# Fecal metabolites of healthy control mice, positive-mode LC-MS

Feces were collected from healthy control mice after a 12-hour fast, before sacrifice, and extracted with cold methanol. These mice were controls in a study testing whether the probiotic Lactobacillus rhamnosus GG, given together with the EGFR kinase inhibitor gefitinib, restrains non-small cell lung cancer. Positive ionization favours amines, amino acids, choline-containing lipids and nucleobases.

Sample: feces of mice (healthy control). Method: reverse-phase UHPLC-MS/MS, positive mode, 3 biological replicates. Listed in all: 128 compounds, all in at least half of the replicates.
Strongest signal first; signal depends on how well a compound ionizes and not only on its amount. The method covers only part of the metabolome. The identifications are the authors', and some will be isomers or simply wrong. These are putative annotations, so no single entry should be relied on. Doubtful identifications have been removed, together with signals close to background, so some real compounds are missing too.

* LPC 18:2
* LPC 18:1
* Phenylalanine
* Sphingosine
* Nicotinic acid
* Hypoxanthine
* LPE 18:0
* Sphinganine
* Leu-Pro
* Betaine
* Tyrosine
* LPC O-16:0
* alpha-Tocopherol
* 5-Hydroxyindoleacetic acid
* Oleoyl ethanolamide
* LPC 17:0
* Tauroursodeoxycholic acid
* LPC 18:0
* SM 34:1;O2
* LPC 15:0
* Palmitoylethanolamide
* Val-Pro
* Stearoyl ethanolamide
* Oxindole
* 4-Hydroxybenzaldehyde
* Pipecolic acid
* Methionine
* Uracil
* Nicotinamide
* LPC 14:0
* Glycitein
* Cer 18:1;O2/16:0
* Glutamic acid
* Indole
* Genistein
* Daidzein
* Adenosine
* Ala-Ile
* Creatine
* LPC O-18:0
* Urocanic acid
* Thiamine
* Adenine
* LPE 16:0
* Arginine
* Thymine
* N-Acetylhistamine
* N-Acetylornithine
* CAR 18:0
* CAR 16:0
* Pyridoxine
* LPC 22:6
* Pyroglutamic acid
* Histamine
* Indole-3-acetic acid
* N-Acetylcadaverine
* Carnitine
* Pyridoxal
* Corticosterone
* Ala-Pro
* Methylimidazoleacetic acid
* LPC 16:1
* LPC 20:4
* Gly-Phe
* CAR 16:1
* Cytosine
* Ala-Ala
* Ala-Val
* MG 18:1
* N-Acetylarginine
* CAR 4:0
* GABA
* Phenylpyruvic acid
* Methionine sulfoxide
* Threonine
* Val-Phe
* Gly-Pro
* Ala-Gln
* Bilirubin
* Phylloquinone
* N6-Acetyllysine
* Leu-Ala
* Glutamine
* LPC 20:3
* Ala-Tyr
* N6,N6,N6-Trimethyllysine
* Phe-Pro
* Gly-Val
* Riboflavin
* Gly-Tyr
* N-Acetylhistidine
* N8-Acetylspermidine
* Histidine
* Lysine
* Deoxycytidine
* CAR 2:0
* gamma-Glu-Leu
* LPE 22:6
* Daidzin
* Muramic acid
* Hippuric acid
* AMP
* Asparagine
* Kynurenine
* Ala-Trp
* CAR 5:0
* Cer 18:0;O2/16:0
* Anserine
* Asp-Phe
* Kynurenic acid
* Deoxyguanosine
* Spermidine
* Xanthurenic acid
* Phenylacetylglycine
* CAR 3:0
* 3-Hydroxy-3-methylglutaric acid
* 4-Guanidinobutanoic acid
* 2-Methylbutyrylcarnitine
* Xanthine
* Biliverdin
* Biochanin A
* 1-Methylhistidine
* Indolelactic acid
* Ala-Lys
* Dihydroferulic acid
* Phenylacetylglutamine
* dAMP
* N-Acetylmethionine

Lysophosphatidylcholines, sphingoid bases and amino acids lead the list, and N-acylethanolamides such as oleoyl- and palmitoylethanolamide are also present. Glycitein, genistein and daidzein are soy isoflavones from the chow. Acylcarnitines are also detected.